Title: Metabolites in Saccharomyces cerevisiae F23 culture supernatant after growth in fresh YPDM (LC-MS, negative mode)

Yeast strain F23 was grown in fresh YPDM, a rich medium based on yeast extract, peptone and dextrose, and the cell-free supernatant was profiled by untargeted LC-MS. It serves as the reference for yeast grown in medium first conditioned by the lactic acid bacterium Weissella confusa.

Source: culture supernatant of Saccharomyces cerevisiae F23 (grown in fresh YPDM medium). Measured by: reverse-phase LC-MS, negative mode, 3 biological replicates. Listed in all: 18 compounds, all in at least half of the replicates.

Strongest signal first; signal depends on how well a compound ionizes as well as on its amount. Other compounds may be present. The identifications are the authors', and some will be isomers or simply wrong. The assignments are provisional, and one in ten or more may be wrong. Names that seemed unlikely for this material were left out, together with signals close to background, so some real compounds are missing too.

- Tyrosine
- Tryptophan
- Pantothenic acid
- Histidine
- Oleic acid
- Pyroglutamic acid
- N-Acetylornithine
- Xanthine
- Phenyllactic acid
- 2-Hydroxyisocaproic acid
- Citric acid
- Gly-Leu
- Glutamic acid
- Malic acid
- Lactic acid
- Methionine
- Uridine
- Hydroxyphenyllactic acid

Tyrosine and tryptophan lead the list, followed by pantothenic acid and histidine. Because the medium is built on yeast extract and peptone, the supernatant mixes leftover medium components with compounds released or modified by the yeast.